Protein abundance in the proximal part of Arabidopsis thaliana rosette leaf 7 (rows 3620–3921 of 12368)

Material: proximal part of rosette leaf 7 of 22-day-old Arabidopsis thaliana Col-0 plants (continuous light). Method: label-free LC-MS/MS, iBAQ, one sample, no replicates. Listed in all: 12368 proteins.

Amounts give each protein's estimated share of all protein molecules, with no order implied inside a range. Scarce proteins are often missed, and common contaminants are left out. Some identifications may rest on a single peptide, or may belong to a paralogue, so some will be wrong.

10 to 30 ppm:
  AAC3 (ADP,ATP carrier protein 3, mitochondrial)
  ABCG7 (ABC transporter G family member 7)
  ACA2 (Calcium-transporting ATPase 2, plasma membrane-type)
  ACT11 (Actin-11)
  ADT2 (Arogenate dehydratase/prephenate dehydratase 2, chloroplastic)
  ADT6 (Arogenate dehydratase/prephenate dehydratase 6, chloroplastic)
  AGD6 (Probable ADP-ribosylation factor GTPase-activating protein AGD6)
  AGM1 (Arabinogalactan O-methyltransferase 1)
  AHASS2 (Acetolactate synthase small subunit 2, chloroplastic)
  AHL (3',5'-bisphosphate nucleotidase AHL)
  AHP2 (Histidine-containing phosphotransfer protein 2)
  AIG2LC (AIG2-like protein C)
  ANN4 (Annexin D4)
  AP3M (AP-3 complex subunit mu)
  APUM24 (Pumilio homolog 24)
  ARASP (Membrane metalloprotease ARASP, chloroplastic)
  ARPN (Basic blue protein)
  ASIL1 (Trihelix transcription factor ASIL1)
  At1g01630 (Putative polyphosphoinositide binding protein)
  At1g14210 (Uncharacterized protein)
  At1g16860 (Uncharacterized membrane protein At1g16860)
  At1g20540 (Transducin/WD40 repeat-like superfamily protein)
  At1g23205 ((thale cress) hypothetical protein)
  At1g24610 ((thale cress) hypothetical protein)
  At1g26690 (Transmembrane emp24 domain-containing protein p24delta9)
  At1g27190 (Probable inactive receptor kinase At1g27190)
  At1g27290 (AT1G27290 protein)
  At1g28660 (GDSL esterase/lipase At1g28660)
  At1g28670 (GDSL esterase/lipase At1g28670)
  At1g29840 (Alpha/beta-Hydrolases superfamily protein)
  At1g32520 (Uncharacterized protein At1g32520)
  AT1G34220
  At1g36730 (Probable eukaryotic translation initiation factor 5-1)
  At1g47970 (At1g47970)
  At1g48170 (Proteasome assembly chaperone)
  At1g48210 (Protein kinase superfamily protein)
  AT1G48550
  At1g50575 ((thale cress) hypothetical protein)
  At1g56700 (Peptidase C15, pyroglutamyl peptidase I-like protein)
  At1g59960 (NADP-dependent oxidoreductase domain-containing protein)
  At1g62600 (Flavin-containing monooxygenase FMO GS-OX-like 4)
  At1g63290 (Ribulose-phosphate 3-epimerase)
  At1g63820 (CCT motif family protein)
  At1g66520 (Methionyl-tRNA formyltransferase, mitochondrial)
  AT1G67580
  AT1G70200
  At1g72960 (Protein ROOT HAIR DEFECTIVE 3 homolog 1)
  At1g80500 (Trafficking protein particle complex subunit 2)
  At2g05310 (Transmembrane protein)
  At2g12462 (Sterile alpha motif (SAM) domain protein)
  At2g16630 (Uncharacterized protein At2g16630)
  At2g16710 (Iron-sulfur assembly protein IscA-like 1, mitochondrial)
  At2g20050/At2g20040 (Protein phosphatase 2C and cyclic nucleotide-binding/kinase domain-containing protein)
  At2g20490 (H/ACA ribonucleoprotein complex subunit 3-like protein)
  At2g22795 (Uncharacterized protein)
  At2g23820 (5'-deoxynucleotidase)
  At2g25800 ((thale cress) hypothetical protein)
  At2g30930 (Expressed protein)
  At2g32450 (Uncharacterized TPR repeat-containing protein At2g32450)
  At2g34560 ((thale cress) hypothetical protein)
  At2g34970 (Translation initiation factor eIF2B subunit epsilon)
  At2g38000 (Chaperone protein dnaJ-like protein)
  At2g41950 (At2g41950/T6D20.26)
  At2g42710 (Uncharacterized protein At2g42710)
  At3g05100 (Methyltransferase type 12 domain-containing protein)
  At3g07090 (AT3G07090 protein)
  At3g07568 ((thale cress) hypothetical protein)
  At3g11560 (Uncharacterized protein At3g11560)
  At3g12010 (C18orf8)
  At3g13060 (YTH domain-containing family protein)
  At3g13845 ((thale cress) hypothetical protein)
  At3g14620 (Putative cytochrome P450)
  At3g15980 (Coatomer subunit beta'-3)
  At3g21140 (Pyridoxamine 5'-phosphate oxidase family protein)
  At3g22860 (Eukaryotic translation initiation factor 3 subunit C)
  At3g28460 (Methyltransferase)
  At3g28720 ((thale cress) hypothetical protein)
  At3g44150 (Expp1 protein)
  At3g48460 (GDSL esterase/lipase At3g48460)
  At3g53470 (2,3-bisphosphoglycerate-independent phosphoglycerate mutase)
  At3g55430 (glucan endo-1,3-beta-D-glucosidase)
  AT3G56430
  At3g59500 (Integral membrane HRF1 family protein)
  At3g62010 (Metal ion-binding protein)
  At3g62370 (AT3G62370 protein)
  At3g63260 (non-specific serine/threonine protein kinase)
  At4g03150 (Uncharacterized protein)
  At4g04200 (Signal peptidase complex subunit 2)
  At4g11410 (NAD(P)-binding Rossmann-fold superfamily protein)
  At4g11790 (Uncharacterized protein AT4g11790)
  At4g16180 (Uncharacterized protein)
  At4g17370 (Oxidoreductase family protein)
  At4g21660 (Spliceosome associated protein-like)
  At4g24090 (Uncharacterized protein AT4g24090)
  At4g28300 (Formin-like protein (DUF1421))
  At4g32285 (Probable clathrin assembly protein At4g32285)
  At4g35850 (Pentatricopeptide repeat-containing protein At4g35850, mitochondrial)
  At4g38420 (AT4G38420 protein)
  At4g38550 (Phospholipase-like protein (PEARLI 4) family protein)
  AT5G06260
  At5g10780 (ER membrane protein complex subunit 4)
  At5g11280 ((thale cress) hypothetical protein)
  At5g11890 (EMB3135)
  At5g11910 (Alpha/beta-Hydrolases superfamily protein)
  At5g11960 (Probable magnesium transporter NIPA9)
  At5g12410 (THUMP domain-containing protein)
  At5g12940 (Leucine-rich repeat-containing N-terminal plant-type domain-containing protein)
  At5g16870 (peptidyl-tRNA hydrolase)
  At5g23400 ((thale cress) hypothetical protein)
  AT5G23760
  At5g40020 (Thaumatin-like protein)
  At5g42250 (Alcohol dehydrogenase-like 7)
  At5g45510 (Probable disease resistance protein At5g45510)
  At5g46420 (Uncharacterized protein At5g46420)
  At5g48380 (Probably inactive leucine-rich repeat receptor-like protein kinase At5g48380)
  At5g48440 (FAD-dependent oxidoreductase domain-containing protein 1)
  At5g53650 (Transmembrane protein)
  At5g53860 (Uncharacterized protein At5g53860)
  At5g54855 (AT1g27100/T7N9_16)
  AT5G54940
  AT5G57860
  AT5G57960
  At5g58770 (Dehydrodolichyl diphosphate synthase 2)
  At5g59730 (Exocyst subunit Exo70 family protein)
  AT5G63040
  At5g64430 (At5g64430)
  At5g64816 (Uncharacterized protein At5g64816)
  At5g67130 (PI-PLC X domain-containing protein At5g67130)
  At5g67150 (HXXXD-type acyl-transferase family protein)
  ATE1
  ATG3 (Autophagy-related protein 3)
  AXL1 (NEDD8-activating enzyme E1 regulatory subunit AXL)
  BASS4 (Probable sodium/metabolite cotransporter BASS4, chloroplastic)
  BCHC2 (BEACH domain-containing protein C2)
  BHLH128 (Transcription factor bHLH128)
  BIM2 (Transcription factor BIM2)
  BIP3 (Heat shock 70 kDa protein BIP3)
  BIR2 (Inactive LRR receptor-like serine/threonine-protein kinase BIR2)
  BOLA1 (Protein BOLA1, chloroplastic)
  BSK3 (Serine/threonine-protein kinase BSK3)
  CALS9 (Callose synthase 9)
  CCaP1 (Cytosolic calcium-binding protein 1)
  CCB4 (Protein COFACTOR ASSEMBLY OF COMPLEX C SUBUNIT B CCB4, chloroplastic)
  CCR4-1 (Carbon catabolite repressor protein 4 homolog 1)
  CCR4-4 (Carbon catabolite repressor protein 4 homolog 4)
  CDKC-2 (Cyclin-dependent kinase C-2)
  CDS5 (Phosphatidate cytidylyltransferase 5, chloroplastic)
  CLPX1 (CLP protease regulatory subunit CLPX1, mitochondrial)
  CML14 (Probable calcium-binding protein CML14)
  CML49 (Probable calcium-binding protein CML49)
  CNX3 (Cyclic pyranopterin monophosphate synthase, mitochondrial)
  COAD (Phosphopantetheine adenylyltransferase)
  COV1 (Protein CONTINUOUS VASCULAR RING 1)
  CPK10 (Calcium-dependent protein kinase 10)
  CPN60B4 (Chaperonin 60 subunit beta 4, chloroplastic)
  CRK7 (Cysteine-rich receptor-like protein kinase 7)
  CRP1 (Pentatricopeptide repeat-containing protein At5g42310, chloroplastic)
  CRY1 (Cryptochrome-1)
  CSN6A (COP9 signalosome complex subunit 6a)
  CSP4 (Cold shock domain-containing protein 4)
  CTF2A
  CUL1 (Cullin-1)
  CYP18-1 (Peptidyl-prolyl cis-trans isomerase CYP18-1)
  CYP71 (Peptidyl-prolyl cis-trans isomerase CYP71)
  CYS3 (Cysteine proteinase inhibitor 3)
  DRP2A (Dynamin-2A)
  EIF4B3 (Eukaryotic translation initiation factor 4B3)
  ERDJ2B (DnaJ protein ERDJ2B)
  ERF1-3 (Eukaryotic peptide chain release factor subunit 1-3)
  FAHD1 (Oxaloacetate tautomerase FAHD1, mitochondrial)
  FATA2 (Oleoyl-acyl carrier protein thioesterase 2, chloroplastic)
  FER (Receptor-like protein kinase FERONIA)
  FHIT (Bifunctional bis(5'-adenosyl)-triphosphatase/adenylylsulfatase FHIT)
  FKGP (Bifunctional fucokinase/GDP-fucose pyrophosphorylase)
  FPGS2 (Folylpolyglutamate synthase)
  FTSH3 (ATP-dependent zinc metalloprotease FTSH 3, mitochondrial)
  FTSHI2 (Probable inactive ATP-dependent zinc metalloprotease FTSHI 2, chloroplastic)
  GAE1 (UDP-glucuronate 4-epimerase 1)
  GAUT8 (Galacturonosyltransferase 8)
  GB1 (Guanine nucleotide-binding protein subunit beta)
  GBF1 (G-box-binding factor 1)
  GLO3 (Peroxisomal (S)-2-hydroxyacid oxidase GLO3)
  GPT1 (Glucose-6-phosphate/phosphate translocator 1, chloroplastic)
  GSTU7 (Glutathione S-transferase U7)
  HDT1 (Histone deacetylase HDT1)
  HIPP07 (Heavy metal-associated isoprenylated plant protein 7)
  HMGB3 (High mobility group B protein 3)
  HPD (4-hydroxyphenylpyruvate dioxygenase)
  HSR4 (Protein HYPER-SENSITIVITY-RELATED 4)
  I-2 (Protein phosphatase inhibitor 2)
  IBR5 (Protein-tyrosine-phosphatase IBR5)
  IPI:B2
  IQD2 (Protein IQ-DOMAIN 2)
  ISE2 (DExH-box ATP-dependent RNA helicase DExH15 chloroplastic)
  JAL16 (Jacalin-related lectin 16)
  JOX2 (Jasmonate-induced oxygenase 2)
  LACS3 (Long chain acyl-CoA synthetase 3)
  LACS7 (Long chain acyl-CoA synthetase 7, peroxisomal)
  LHB1B1
  LPEAT1 (Lysophospholipid acyltransferase LPEAT1)
  LRS1
  LSM4 (Sm-like protein LSM4)
  LSM8 (Sm-like protein LSM8)
  MDH2 (Malate dehydrogenase 2, cytoplasmic)
  MNS3 (Mannosyl-oligosaccharide 1,2-alpha-mannosidase MNS3)
  MOCS2 (Molybdopterin synthase catalytic subunit)
  MPPalpha2 (Probable mitochondrial-processing peptidase subunit alpha-2, chloroplastic/mitochondrial)
  MS3 (5-methyltetrahydropteroyltriglutamate--homocysteine methyltransferase 3, chloroplastic)
  MSBP2 (Membrane steroid-binding protein 2)
  MSL1 (Mechanosensitive ion channel protein 1, mitochondrial)
  ndhD (NAD(P)H-quinone oxidoreductase chain 4, chloroplastic)
  NDR1 (Protein NDR1)
  NPF2.10 (Protein NRT1/ PTR FAMILY 2.10)
  NPF6.4 (Protein NRT1/ PTR FAMILY 6.4)
  NUP155 (Nuclear pore complex protein NUP155)
  OEP21A (Outer envelope pore protein 21A, chloroplastic)
  OHP1 (Light-harvesting complex-like protein OHP1, chloroplastic)
  OS9 (Protein OS-9 homolog)
  OSCA1 (Hyperosmolality-gated Ca2+ permeable channel 1.1)
  P58IPK (DnaJ protein P58IPK homolog)
  PAP12 (Fe(3+)-Zn(2+) purple acid phosphatase 12)
  PAP18 (Purple acid phosphatase 18)
  PBL11 (Probable serine/threonine-protein kinase PBL11)
  PCNA2 (Proliferating cell nuclear antigen 2)
  PDS5C (Sister chromatid cohesion protein PDS5 homolog C)
  PER51 (Peroxidase 51)
  PEX5 (Peroxisome biogenesis protein 5)
  PIRL9 (Plant intracellular Ras-group-related LRR protein 9)
  PLA2-ALPHA (Phospholipase A2-alpha)
  PLP2 (Patatin-like protein 2)
  PME12 (Probable pectinesterase/pectinesterase inhibitor 12)
  PPCS1 (Phosphopantothenate--cysteine ligase 1)
  PRP4 (Proline-rich protein 4)
  PTAC10 (Protein PLASTID TRANSCRIPTIONALLY ACTIVE 10)
  PTI11 (PTI1-like tyrosine-protein kinase 1)
  PUX10 (Plant UBX domain-containing protein 10)
  PVA21 (Vesicle-associated protein 2-1)
  RABA1A (Ras-related protein RABA1a)
  RABD2A (Ras-related protein RABD2a)
  RABE1D (Ras-related protein RABE1d)
  RBG3 (Glycine-rich RNA-binding protein 3, mitochondrial)
  RBG6 (Small ribosomal subunit protein mS86)
  RBP47A (Polyadenylate-binding protein RBP47A)
  RBX1A (RING-box protein 1a)
  RDL2 (Probable cysteine protease RDL2)
  RECA (DNA repair protein recA homolog 1, chloroplastic)
  RGLG4 (E3 ubiquitin-protein ligase RGLG4)
  RIN4 (RPM1-interacting protein 4)
  RLPH2 (Tyrosine-protein phosphatase RLPH2)
  RNC1 (Ribonuclease III domain-containing protein RNC1, chloroplastic)
  RNS2 (Ribonuclease 2)
  RPI2 (Probable ribose-5-phosphate isomerase 2)
  RPL36AA (Large ribosomal subunit protein eL42z/eL42y)
  RPN1B (26S proteasome non-ATPase regulatory subunit 2 homolog B)
  RPP13L4 (Disease resistance RPP13-like protein 4)
  RPS5B (Small ribosomal subunit protein uS7y)
  SAC7 (Phosphoinositide phosphatase SAC7)
  SAT5 (Serine acetyltransferase 5)
  SBT1.3 (Subtilisin-like protease SBT1.3)
  SCPL25 (Serine carboxypeptidase-like 25)
  SCPL48 (Serine carboxypeptidase-like 48)
  SCPL50 (Serine carboxypeptidase-like 50)
  SEC23E (Protein transport protein SEC23 E)
  SEC24C (Protein transport protein SEC24 C)
  SEC5A (Exocyst complex component SEC5A)
  SNAP33 (SNAP25 homologous protein SNAP33)
  SNX2A (Sorting nexin 2A)
  SR (Serine racemase)
  SS2 (Starch synthase 2, chloroplastic/amyloplastic)
  SSL3 (Protein STRICTOSIDINE SYNTHASE-LIKE 3)
  SSL7 (Protein STRICTOSIDINE SYNTHASE-LIKE 7)
  SUMO2 (Small ubiquitin-related modifier 2)
  TAP46 (PP2A regulatory subunit TAP46)
  TATC (Sec-independent protein translocase protein TATC, chloroplastic)
  TBL2 (Protein trichome birefringence-like 2)
  TBL26 (Protein trichome birefringence-like 26)
  TMK1 (Receptor protein kinase TMK1)
  TMK4 (Receptor-like kinase TMK4)
  TMN2 (Transmembrane 9 superfamily member 2)
  TRM9 (tRNA (carboxymethyluridine(34)-5-O)-methyltransferase)
  TRS120 (Trafficking protein particle complex II-specific subunit 120 homolog)
  TUBB1 (Tubulin beta-1 chain)
  TUBG1 (Tubulin gamma-1 chain)
  U2B'' (U2 small nuclear ribonucleoprotein B'')
  UBC13 (Ubiquitin-conjugating enzyme E2 13)
  UBC28 (Ubiquitin-conjugating enzyme E2 28)
  UGT73B2 (UDP-glucosyl transferase 73B2)
  UGT76C2 (UDP-glycosyltransferase 76C2)
  UGT85A1 (UDP-glycosyltransferase 85A1)
  UPL2 (E3 ubiquitin-protein ligase UPL2)
  URE (Urease)
  VAB (VAN3-binding protein)
  VAC14 (Protein VAC14 homolog)
  VIII-1 (Myosin-1)
  VPS18 (Vacuolar sorting protein 18)
  VPS26A (Vacuolar protein sorting-associated protein 26A)
  VPS35A (Vacuolar protein sorting-associated protein 35A)
  VPS41 (Vacuolar protein sorting-associated protein 41 homolog)
  VPS45 (Vacuolar protein sorting-associated protein 45 homolog)
  WEB1 (Protein WEAK CHLOROPLAST MOVEMENT UNDER BLUE LIGHT 1)
  ycf2-A (Protein Ycf2)
  YIP4B (Protein YIP4b)